== Cer 18:1;O2/24:1 ==

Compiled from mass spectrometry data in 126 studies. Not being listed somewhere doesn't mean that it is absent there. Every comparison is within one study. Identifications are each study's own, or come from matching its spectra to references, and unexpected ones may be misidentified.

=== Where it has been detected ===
  blood plasma (Homo sapiens): 12 studies
  blood serum (Homo sapiens): 7 studies
  liver (Mus musculus): 7 studies
  heart (Mus musculus): 6 studies
  blood serum (Mus musculus): 5 studies
  brain (Mus musculus): 4 studies
  blood serum (Rattus norvegicus): 4 studies
  blood plasma (Mus musculus): 3 studies
  HCT116 cells (Homo sapiens): 2 studies
  breast milk (Homo sapiens): 2 studies
  feces (Mus musculus): 2 studies
  colon contents (Mus musculus): 2 studies
  blood plasma (Rattus norvegicus): 2 studies
  blood serum (Sus scrofa): 2 studies
  blood plasma (Canis lupus familiaris): 1 study
  lung (Canis lupus familiaris): 1 study
  lung (Canis lupus familiaris with Toxocara canis): 1 study
  kidney marrow (Danio rerio): 1 study
  brain (Eleutheronema tetradactylum): 1 study
  liver (Eleutheronema tetradactylum): 1 study
  peripheral blood mononuclear cells (Homo sapiens): 1 study
  blood (Homo sapiens): 1 study
  HL-60 cells (Homo sapiens): 1 study
  NCI-H2452 cells (Homo sapiens): 1 study
  nasal lavage fluid (Homo sapiens): 1 study
  Huh7 cells (Homo sapiens): 1 study
  iPSC-derived brain organoids (Homo sapiens): 1 study
  colorectal tumor (Homo sapiens): 1 study
  breast cancer xenograft (Homo sapiens with Mus musculus): 1 study
  breast cancer xenograft (Homo sapiens with Mus musculus with Gallus gallus): 1 study
  DLD-1 cells (Homo sapiens): 1 study
  LIM1215 cells (Homo sapiens): 1 study
  tear fluid (Homo sapiens): 1 study
  N/TERT-1 cells (Homo sapiens): 1 study
  786-O xenograft tumor (Homo sapiens with Mus musculus): 1 study
  glioma cells (Homo sapiens): 1 study
  Hep3B cells (Homo sapiens): 1 study
  cortical organoids (Homo sapiens): 1 study
  SH-SY5Y cells (Homo sapiens): 1 study
  saliva (Homo sapiens): 1 study
  urine (Homo sapiens): 1 study
  colorectal cancer organoids (Homo sapiens): 1 study
  gingiva (Homo sapiens): 1 study
  meningioma (Homo sapiens): 1 study
  HepG2 cells (Homo sapiens): 1 study
  AGS cells (Homo sapiens): 1 study
  AGS cells (Homo sapiens with Human gammaherpesvirus 4): 1 study
  colorectum (Homo sapiens): 1 study
  OVCAR-8 cells (Homo sapiens): 1 study
  follicular fluid (Homo sapiens): 1 study
  in vitro-differentiated adipocytes (Homo sapiens): 1 study
  corpus callosum (Homo sapiens): 1 study
  PANC-1 cells (Homo sapiens): 1 study
  SW1990 cells (Homo sapiens): 1 study
  breast cancer cell lines (Homo sapiens): 1 study
  gastrocnemius muscle (Mus musculus): 1 study
  embryonic fibroblasts (Mus musculus): 1 study
  epidermis (Mus musculus): 1 study
  striatum (Mus musculus): 1 study
  feces (Mus musculus with Romboutsia ilealis): 1 study
  EO771 cells (Mus musculus): 1 study
  cancer-associated adipocytes (Mus musculus): 1 study
  hematopoietic stem cells (Mus musculus): 1 study
  heart left ventricle (Mus musculus): 1 study
  BV-2 cells (Mus musculus): 1 study
  skin wound (Mus musculus): 1 study
  spleen B cells (Mus musculus): 1 study
  skin (Mus musculus): 1 study
  tear fluid (Mus musculus): 1 study
  colon (Mus musculus): 1 study
  C2C12 cells (Mus musculus): 1 study
  hepatocytes (Mus musculus): 1 study
  milk (Mus musculus): 1 study
  colon contents (Mus musculus with Toxoplasma gondii): 1 study
  renal proximal tubule cells (Mus musculus): 1 study
  eye (Mus musculus): 1 study
  bone marrow-derived megakaryocytes (Mus musculus): 1 study
  cerebral cortex (Mus musculus): 1 study
  macrophages (Mus musculus): 1 study
  retina (Mus musculus): 1 study
  colon contents (Mus musculus with Trichinella spiralis): 1 study
  hippocampus (Mus musculus): 1 study
  alveolar macrophages (Mus musculus): 1 study
  skeletal muscle satellite cells (Ovis aries): 1 study
  left ventricle (Papio anubis): 1 study
  blood plasma (Sus scrofa): 1 study
  backfat (Sus scrofa): 1 study
  perivascular adipose tissue (Sus scrofa): 1 study
  bone marrow adipose tissue (Sus scrofa): 1 study
  mesenteric adipose tissue (Sus scrofa): 1 study
  liver (Sus scrofa): 1 study

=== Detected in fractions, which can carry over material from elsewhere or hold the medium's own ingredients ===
  retina, photoreceptor outer segments (Danio rerio): 1 study
  bone marrow-derived macrophages, culture medium (Mus musculus): 1 study

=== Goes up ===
  blood plasma of adult humans | alcohol-induced ONFH stage III/IV vs healthy controls | 1.8× (n=13)
  blood serum of male mice on a 60% high-fat diet | ApcMin/+ vs wild type, both on a high-fat diet | 4.5× (n=6)
  serum of adult COVID-19 patients without major comorbidities | fatal vs asymptomatic COVID-19 | 2.2× (n=16)
  serum of hospitalized COVID-19 patients | moderate vs mild COVID-19 | 1.6× (n=16)
  brains of C57BL/6J mice | 32 weeks vs 4 weeks of age | 1.7× (n=8)
  colon contents of male C57BL/6 mice | Trichinella spiralis infection (8 dpi) vs uninfected | 3.9× (n=6)
  ceramide fraction of free lipids from epidermis of newborn mice | Fatp4 knockout vs heterozygous control | 5.4× (n=4)
  human OVCAR-8 ovarian carcinoma cells | MMD re-expression vs empty vector, both in MMD knockout | 1.6× (n=3)

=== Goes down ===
  blood serum of C57BL/6 mice with cerulein-induced acute pancreatitis | Saccharomyces boulardii vs none, both with acute pancreatitis | 3.4× (n=6)
  SV40 large T-immortalized mouse embryonic fibroblasts | A769662 (8 h) vs DMSO | 1.5× (n=3)
  SV40 large T-immortalized mouse embryonic fibroblasts | TOFA (8 h) vs DMSO | 2.3× (n=3)
  SV40 large T-immortalized mouse embryonic fibroblasts | TOFA plus erastin vs erastin alone (8 h) | 2.4× (n=3)
  ceramide fraction of free lipids from epidermis of newborn mice | Fatp4 knockout with Fatp1 transgene vs Fatp4 knockout | 6.4× (n=4)
  liver of young male C57BL/6J mice | modified 30% cellulose fiber diet vs regular diet | 3.2× (n=5)
  liver of young male C57BL/6J mice | 30% inulin fiber diet vs regular diet | 3.8× (n=5)
  donor T follicular helper cells sorted from spleens of mouse recipients 8 days after LCMV infection | Acaca deficiency vs control, day 8 after LCMV infection | 1.9× (n=4)